Title: Galacturonic acid

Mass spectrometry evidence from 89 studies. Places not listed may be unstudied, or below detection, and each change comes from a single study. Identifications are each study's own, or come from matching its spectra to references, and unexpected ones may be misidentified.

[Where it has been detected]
• feces (Mus musculus); 16 studies
• cecal contents (Mus musculus); 9 studies
• feces (Homo sapiens); 8 studies
• intestinal contents (Mus musculus); 3 studies
• rumen fluid (Bos taurus); 2 studies
• cecal contents (Gallus gallus); 2 studies
• blood plasma (Homo sapiens); 2 studies
• leaf (Nicotiana tabacum); 2 studies
• feces (Sus scrofa); 2 studies
• leaf (Arabidopsis lyrata); 1 study
• seedling (Arabidopsis thaliana); 1 study
• root (Arabidopsis thaliana); 1 study
• aerial parts (Arabidopsis thaliana); 1 study
• seed (Arabidopsis thaliana); 1 study
• mesophyll cells (Brassica napus); 1 study
• rectal contents (Capra hircus); 1 study
• shoot apical meristem (Carica papaya); 1 study
• cultured cells (Chlamydomonas reinhardtii); 1 study
• needle (Cryptomeria fortunei); 1 study
• root (Cucurbita pepo); 1 study
• cultured cells (Escherichia coli); 1 study
• feces (Felis catus); 1 study
• fruit peel (Garcinia mangostana); 1 study
• fruit flesh (Garcinia mangostana); 1 study
• tempeh (Glycine max with Rhizopus sp.); 1 study
• leaf (Glycine soja); 1 study
• root (Glycine soja); 1 study
• urine (Homo sapiens); 1 study
• meconium (Homo sapiens); 1 study
• bud (Lycium barbarum); 1 study
• fruit flesh (Malus domestica); 1 study
• duodenal contents (Mus musculus); 1 study
• jejunal contents (Mus musculus); 1 study
• ileal contents (Mus musculus); 1 study
• colon contents (Mus musculus); 1 study
• feces (Mus musculus with Chlamydia muridarum); 1 study
• blood serum (Mus musculus); 1 study
• intestinal contents (Mus musculus with Escherichia coli); 1 study
• urine (Mus musculus); 1 study
• liver (Mus musculus); 1 study
• leaf (Nicotiana tabacum with Enterobacter hormaechei); 1 study
• rumen contents (Ovis aries); 1 study
• flower (Salix songarica); 1 study
• leaf (Salix songarica); 1 study
• ovary (Solanum lycopersicum); 1 study
• leaf (Solanum tuberosum); 1 study
• root (Sorghum bicolor); 1 study
• colon contents (Sus scrofa); 1 study
• grain flour (Triticum aestivum); 1 study
• berry (Vitis vinifera); 1 study
• fermented mung bean sour liquid (microbial community with Vigna radiata); 1 study
• compost (microbial community); 1 study
• rhizosphere soil (microbial community with Glycine max); 1 study

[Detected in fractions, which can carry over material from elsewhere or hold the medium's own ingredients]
• cell suspension culture, soluble fraction (Arabidopsis thaliana); 1 study
• flower, culture medium (Dendrobium officinale); 1 study
• leaf surface, surface exudates (Lactuca sativa with Escherichia coli); 1 study

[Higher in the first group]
• DSS-induced colitis vs normal control — cecal contents of female C57BL/6N mice — 5.4x (n=6)
• nitrogen deprivation 24 h vs 0 h — cell-wall deficient Chlamydomonas reinhardtii CC-400 cw15 cells grown in light in TAP medium — 3.4x (n=3)
• black rice varieties vs brown rice varieties — mature unmilled grains of Asian rice (Oryza sativa) varieties — quantified only in black rice (n=4)
• red rice varieties vs brown rice varieties — mature unmilled grains of Asian rice (Oryza sativa) varieties — quantified only in red rice (n=4)
• Wusu vs Shihezi origin — leaves of Salix songarica — 3.8x (n=3)
• X. translucens pv. translucens vs water infiltration, 24 h — mesophyll apoplastic fluid from leaves of barley (Hordeum vulgare cv. Morex) — 1.5x (n=4)
• pollinated vs unpollinated, 4 days after anthesis, wild type — ovaries of Solanum lycopersicum cv. Micro-Tom plants — 2.4x (n=6)
• procera mutant vs wild type, unpollinated, 4 days after anthesis — ovaries of Solanum lycopersicum cv. Micro-Tom plants — 3.7x (n=6)

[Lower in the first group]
• gliadin gavage vs vehicle, both with DSS colitis — cecal contents of male mice with DSS-induced colitis — 2.1x (n=6)
• Lactobacillus xujianguonis HT111-2 vs no treatment, both with DSS colitis — cecal contents of female C57BL/6N mice — 3.8x (n=6)
• Lactobacillus xujianguonis 06-2 vs no treatment, both with DSS colitis — cecal contents of female C57BL/6N mice — 2.4x (n=6)
• 50 vs 30 days after pollination — embryos of developing Juglans mandshurica fruit — 2.2x (n=3)
• 70 vs 30 days after pollination — embryos of developing Juglans mandshurica fruit — 5x (n=3)
• 90 vs 30 days after pollination — embryos of developing Juglans mandshurica fruit — 26x (n=3)
• 12 h vs 1 h of fermentation — mung bean sour liquid, a traditionally fermented food — 2x (n=6)
• 24 h vs 1 h of fermentation — mung bean sour liquid, a traditionally fermented food — 1.9x (n=6)
• low potassium (2 weeks) vs control, barren-tolerant ecotype GS2 — roots of wild soybean (Glycine soja) plants — 1.9x (n=4)
• ahp2,3,5 triple mutant vs wild type, without NaCl — whole 11-day-old Arabidopsis thaliana seedlings grown on agar plates — 2.6x (n=3)

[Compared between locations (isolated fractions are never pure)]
• flower vs leaf, both from Shihezi — Salix songarica — 5.6x higher (n=3)